Title: 3,5-Dihydroxybenzoic acid

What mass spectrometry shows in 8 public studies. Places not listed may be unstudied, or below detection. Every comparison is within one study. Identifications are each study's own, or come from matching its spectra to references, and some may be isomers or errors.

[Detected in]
  urine (Homo sapiens); 4 studies
  cecal contents (Mus musculus); 2 studies
  blood serum (Homo sapiens); 1 study

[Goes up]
  experimental Cabernet Sauvignon red wines from Chilean vineyards; super-premium vs standard quality wines: 1.8-fold (n=7)